== Myricetin 3-glucoside ==

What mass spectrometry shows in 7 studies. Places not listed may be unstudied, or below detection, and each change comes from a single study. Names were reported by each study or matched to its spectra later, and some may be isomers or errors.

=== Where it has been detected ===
• leaf (Camellia sinensis)  3 studies
• leaf (Camellia lanceoleosa)  1 study
• stem (Camellia lanceoleosa)  1 study
• flower (Camellia lanceoleosa)  1 study
• berry (Ribes nigrum)  1 study
• grape juice (Vitis labrusca)  1 study
• wine (Vitis vinifera)  1 study

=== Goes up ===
• white tea vs black tea processing [hot-water extracts of tea shoots (one bud with three leaves) of Camellia sinensis cultivar Fuding Dabaicha]: 4.5× (n=6)

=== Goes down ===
• black tea vs green tea processing [hot-water extracts of tea shoots (one bud with three leaves) of Camellia sinensis cultivar Fuding Dabaicha]: 5× (n=6)

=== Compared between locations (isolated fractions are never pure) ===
• flower vs leaf [Camellia lanceoleosa]: 3× higher (n=3)
• root vs leaf [Camellia lanceoleosa]: quantified only in leaf (n=3)
• stem vs leaf [Camellia lanceoleosa]: 4× lower (n=3)
• Sangiovese wines from Tuscany vs Sangiovese wines from Romagna [single-cultivar red wines from Vitis vinifera grapes (2016 vintage, before malolactic fermentation)]: 3.2× lower (n=7)